## Plasma metabolites at onset of acute graft-versus-host disease versus transplant recipients without it (Homo sapiens)

Adults who received allogeneic hematopoietic stem cells from an HLA-identical sibling were compared by untargeted plasma metabolomics. One group was sampled at the onset of acute graft-versus-host disease (GvHD), before corticosteroids. The other never developed GvHD and was sampled around day 90 after transplant. In GvHD, donor T cells attack recipient tissues such as the gut, skin and liver.

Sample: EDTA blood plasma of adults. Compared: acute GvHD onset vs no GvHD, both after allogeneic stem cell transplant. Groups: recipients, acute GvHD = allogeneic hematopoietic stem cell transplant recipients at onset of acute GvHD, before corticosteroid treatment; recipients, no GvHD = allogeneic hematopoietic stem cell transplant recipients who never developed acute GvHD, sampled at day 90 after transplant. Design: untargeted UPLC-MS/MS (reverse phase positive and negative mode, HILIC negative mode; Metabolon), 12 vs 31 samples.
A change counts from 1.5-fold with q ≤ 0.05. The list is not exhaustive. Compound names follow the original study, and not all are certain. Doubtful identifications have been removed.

Of 664 compounds compared, 42 were higher and 44 lower in “recipients, acute GvHD” than in “recipients, no GvHD”.

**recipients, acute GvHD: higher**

| compound | factor | consistent replicates |
| --- | --- | --- |
| Hexanoylglycine | 3.5× | 10/12 |
| Succinic acid | 3.3× | 10/11 |
| FA 22:5 | 2.7× | 11/12 |
| DG 16:1_18:2 | 2.5× | 11/12 |
| Cer 18:0;O2/16:0 | 2.4× | 8/9 |
| FA 19:1 | 2.4× | 10/12 |
| Epiandrosterone sulfate | 2.4× | 11/12 |
| CAR 14:1 | 2.3× | 10/12 |
| FA 20:3 | 2.2× | 11/12 |
| CAR 6:0 | 2× | 10/12 |
| Eicosapentaenoylcholine | 2× | 10/12 |
| 2-Hydroxypalmitic acid | 1.9× | 11/12 |
| FA 18:3 | 1.9× | 10/12 |
| Docosanedioic acid | 1.9× | 11/12 |
| Docosahexaenoylcholine | 1.9× | 11/12 |
| SM 18:0;O2/14:0 | 1.9× | 10/12 |
| Mead acid | 1.9× | 11/12 |
| Hippuric acid | 1.9× | 9/10 |
| 16-Hydroxyhexadecanoic acid | 1.8× | 11/12 |
| Alanine | 1.8× | 11/12 |
| PC 16:1_18:2 | 1.8× | 11/12 |
| N1-Methyl-2-pyridone-5-carboxamide | 1.8× | 7/7 |
| CAR 8:0 | 1.7× | 12/12 |
| Oleoyl ethanolamide | 1.7× | 11/12 |
| 2-Oxoglutaric acid | 1.7× | 11/12 |
| Stearoyl ethanolamide | 1.7× | 10/12 |
| Daidzein | 1.7× | 12/12 |
| DG 18:1_20:4 | 1.7× | 11/12 |
| N-Acetylhistidine | 1.7× | 10/12 |
| 17-Hydroxypregnenolone sulfate | 1.7× | 11/12 |
| Glutamic acid | 1.6× | 12/12 |
| Nicotinamide | 1.6× | 10/11 |
| 1-Methylnicotinamide | 1.6× | 11/12 |
| Palmitoleic acid | 1.6× | 9/12 |
| N-Stearoyltaurine | 1.6× | 10/12 |
| FA 22:3 | 1.6× | 9/12 |
| Methionine | 1.5× | 11/12 |
| N2,N2-Dimethylguanosine | 1.5× | 10/12 |
| Anandamide | 1.5× | 11/12 |
| N-Acetylphenylalanine | 1.5× | 10/12 |
| Glycerol 3-phosphate | 1.5× | 11/12 |
| Norfluoxetine | 1.5× | 11/12 |

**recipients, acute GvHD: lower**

| molecule | factor | consistent replicates |
| --- | --- | --- |
| Oxindole | 16× | 10/10 |
| 3-Hydroxyquinine | 13× | 8/8 |
| 3-Methylcatechol sulfate | 12× | 7/7 |
| Trimethylamine N-oxide | 7.8× | 11/12 |
| 4-Vinylguaiacol sulfate | 7.7× | 11/11 |
| CAR 5:0 | 7.4× | 7/8 |
| O-Sulfotyrosine | 6.9× | 9/9 |
| Cetirizine | 6.5× | 11/11 |
| Dihydrothymine | 5.8× | 8/9 |
| N-Acetyl-1-methylhistidine | 5.4× | 9/9 |
| 4-Guanidinobutanoic acid | 5.2× | 10/10 |
| Fluoxetine | 4.6× | 8/8 |
| 3-Methoxycatechol sulfate | 4.4× | 9/11 |
| LPE P-18:1 | 3.5× | 11/12 |
| Phenylacetylglutamic acid | 3.4× | 5/6 |
| 3-Methylxanthine | 3× | 10/12 |
| 5-Bromotryptophan | 2.9× | 8/9 |
| PC P-16:0/18:1 | 2.9× | 12/12 |
| Tartronic acid | 2.8× | 8/8 |
| LPA 18:2 | 2.8× | 10/12 |
| 4-Androsten-3alpha,17alpha-diol monosulfate | 2.8× | 9/12 |
| PE P-18:0/18:1 | 2.4× | 11/12 |
| Homocitrulline | 2.3× | 10/12 |
| PE 18:2_18:2 | 2.3× | 10/12 |
| PC P-16:0/18:2 | 2.2× | 12/12 |
| 2-Acetamidophenol sulfate | 2.2× | 10/12 |
| Phenylacetylglycine | 2.2× | 9/12 |
| PE P-18:0/18:2 | 2.1× | 12/12 |
| Citric acid | 2.1× | 12/12 |
| gamma-Glu-Glu | 2× | 9/12 |
| Pimelic acid | 1.9× | 9/11 |
| Isobutyrylglycine | 1.9× | 11/12 |
| Indoleacetyl glutamine | 1.9× | 10/12 |
| LPE P-18:0 | 1.9× | 8/10 |
| PC 18:2_18:3 | 1.8× | 10/12 |
| N-Acetylaspartic acid | 1.8× | 9/11 |
| PC P-16:0/16:1 | 1.7× | 10/12 |
| Kynurenic acid | 1.6× | 10/10 |
| Tramadol | 1.6× | 10/11 |
| Urea | 1.6× | 10/12 |
| MG 18:3 | 1.5× | 10/12 |
| Ribitol | 1.5× | 10/12 |
| PE P-16:0/20:4 | 1.5× | 12/12 |
| LPC 18:3 | 1.5× | 9/10 |

Several plasmalogens and lysoplasmalogens, together with tryptophan metabolites such as oxindole, indoleacetyl glutamine and kynurenic acid, are lower at GvHD onset. Polyunsaturated fatty acids (FA 22:5, FA 20:3, FA 18:3, Mead acid) are higher. The groups also differ in time since transplant and in medication, which drives drug-derived rows such as 3-hydroxyquinine, cetirizine and fluoxetine.